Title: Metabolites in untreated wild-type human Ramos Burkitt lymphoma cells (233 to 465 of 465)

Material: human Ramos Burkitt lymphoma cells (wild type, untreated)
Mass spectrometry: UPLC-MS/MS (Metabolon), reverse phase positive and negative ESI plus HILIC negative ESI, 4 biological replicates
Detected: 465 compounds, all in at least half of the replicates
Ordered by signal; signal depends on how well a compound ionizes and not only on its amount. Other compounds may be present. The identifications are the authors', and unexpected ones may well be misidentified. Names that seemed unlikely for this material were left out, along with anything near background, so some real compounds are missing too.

SM 39:1;O2; Ethylmalonic acid; CMP-N-acetylneuraminic acid; Guanosine; Pyridoxal; Arabonic acid or Xylonic acid; Ribose; PC 14:0_20:4; DG 18:1_20:4; PI 18:1_20:4; Cer 18:2;O2/16:0.
LPE P-18:1; N-Acetylglutamine; Sphingosine; Arabitol or Xylitol; CDP-ethanolamine; N-Formylmethionine; Adenine; 3-Hydroxybutyric acid; Thymidine; 1-Pyrroline-5-carboxylic acid; S-Adenosylhomocysteine.
N1-Acetylspermidine or N8-Acetylspermidine; Allantoin; LacCer 18:1;O2/24:1; LPS 18:1; 3-Methylhistidine; Mannonic acid; Lanthionine; PI 16:1_18:1; UDP; 5-Methylcytidine; Deoxyuridine.
7-Methylguanine; Erythritol; Cysteine-glutathione disulfide; Homoarginine; N-Monomethylarginine; Cer 18:2;O2/22:0; Cer 32:1;O2; 4-Acetamidobutanoic acid; LPE 20:4; Carnosine; N-Acetylneuraminic acid.
2,3-Dihydroxybutyric acid; Ribitol; SM 38:2;O2; Linoleoyl ethanolamide; Cer 18:0;O2/18:0; Pyridoxine; Glycerol; S-Lactoylglutathione; 5-Aminovaleric acid betaine; Cer 40:2;O2; N-Acetylaspartic acid.
6-Phosphogluconic acid; CAR 5:0; N-Acetylglucosaminylasparagine; PG 18:0_18:1; Phosphoenolpyruvic acid; 3-Hydroxyisobutyric acid; Glycerol 3-phosphate; Dimethylglycine; Methylsuccinic acid; N-Stearoyltaurine; PE 16:1_16:1.
UDP-glucuronic acid; Oleoyl ethanolamide; LPS 16:0; Glutaric acid; Trimethylamine N-oxide; Dihydrouridine; Glycerophosphoserine; LPC 18:2; LPS 18:0; LPG 18:0; 3-Methylglutaconic acid.
Ribose 1-phosphate; Pipecolic acid; CAR 16:0; HexCer 18:1;O2/18:0; 2,3-Dihydroxy-2-methylbutanoic acid; N-Acetylglucosamine or N-Acetylgalactosamine; PS 18:0_20:4; Sphinganine; 2-Hydroxyadipic acid; Kynurenine; dAMP.
Cer 18:2;O2/18:0; N-Acetylglucosamine 6-phosphate; Galactonic acid; LPC 20:4; 3-Hydroxyadipic acid; N6-Methyllysine; CoA-glutathione; 3-Hydroxyisovaleric acid; Glucuronic acid; S-(1,2-Dicarboxyethyl)glutathione; LacCer 18:1;O2/16:0.
Cholest-4-en-3-one; 2'-O-Methylcytidine; Stearoyl ethanolamide; gamma-Glu-Gln; Pyridoxamine 5'-phosphate; Deoxycytidine; 3-Methyl-2-oxovaleric acid; Ribulonic acid or Xylulonic acid or Lyxonic acid; Ketoleucine; 3-Aminoisobutyric acid; Spermine.
Sarcosine; DG 18:0_22:6; 1-Methyl-4-imidazoleacetic acid; Dimethylethanolamine; Thymine; 3-Dehydrosphinganine; Dephospho-CoA; 2-Aminoadipic acid; Succinyladenosine; 3-Phosphoglyceric acid; Biotin.
Imidazolelactic acid; S-Methylglutathione; N-Acetylvaline; 7-Hydroxycholesterol; gamma-Glu-Glu; 2-Hydroxy-3-methylbutyric acid; 2-Hydroxybutyric acid or 2-Hydroxyisobutyric acid; PE P-16:0/18:2; Mannose; HexCer 18:2;O2/22:0; LPI 18:2.
1-Carboxyethylleucine; DG 18:0_20:4; DG 18:1_18:2; GDP-fucose; 1-Methylnicotinamide; LPI 16:0; LPI 18:0; 1-Methyladenine; DG 16:0_20:4; N5-Acetylornithine; N-Acetylmethionine sulfoxide.
LPE 18:2; Palmitoylethanolamide; FAD; Imidazoleacetic acid; N-Acetylaspartylglutamic acid; Pro-Hyp; Uric acid; Ile-Gly; Ribose 5-phosphate; Caproic acid; SM 32:2;O2.
3-Hydroxyhexanoic acid; 4-Hydroxynonenal glutathione; SM 31:1;O2; N-Acetylisoputreanine; Pantetheine 4'-phosphate; 1-Carboxyethylvaline; 5-Methyluridine; 4-Pyridoxic acid; Indolelactic acid; Azelaic acid; HexCer 18:1;O2/23:1 or HexCer 17:1;O2/24:1.
Fructoselysine; Pterin; 3-Hydroxyoctanoic acid; 2-Oxoarginine; Phe-Gly; 4-Hydroxyglutamic acid; 1-Carboxyethylisoleucine; CAR 18:0; CAR 16:0;OH; Arachidonic acid; N-Acetylisoleucine.
Nicotinamide riboside; LPG 18:2; Pyridoxal 5'-phosphate; Adenosine 2'-phosphate; N-Acetylarginine; 5-Hydroxylysine; N6-Carbamoylthreonyladenosine; Gly-Leu; N-Acetylglucosamine 1-phosphate; Heme; N-Acetylasparagine.
Deoxyinosine; 1-Carboxyethylphenylalanine; SM 33:2;O2; cAMP; 2'-O-Methyluridine; NAD+; Ribulose 5-phosphate or Xylulose 5-phosphate; gamma-Glu-Ile; gamma-Glu-Ala; CAR 18:1; Gly-Val.
Pyridoxamine; 2,3-Dihydroxy-5-methylthio-4-pentenoic acid; 3-Methyl-2-oxobutanoic acid; gamma-Glu-Leu; PC 18:2_18:3; Carboxyethyl-GABA; 3-Amino-2-piperidone; Riboflavin; 3-Ureidopropionic acid; Deoxyguanosine; Phenyllactic acid.
CAR 18:1;OH; Quinolinic acid; Urea; Pantetheine; Phytosphingosine; Thiamine monophosphate; Tyr-Gly; Galactose 1-phosphate; N6-Acetyllysine; Cysteic acid; Retinol.
Serotonin; 3-(3-Amino-3-carboxypropyl)uridine; SPH 17:1;O2; Kynurenic acid; 1-Carboxyethyltyrosine; Acetyl-CoA; Sphingadienine; N2,N2-Dimethylguanosine; HexCer 16:1;O2/24:1 or HexCer 18:1;O2/22:1; gamma-Glu-Val; CAR 14:0.
Guanidoacetic acid; N-Acetylphenylalanine.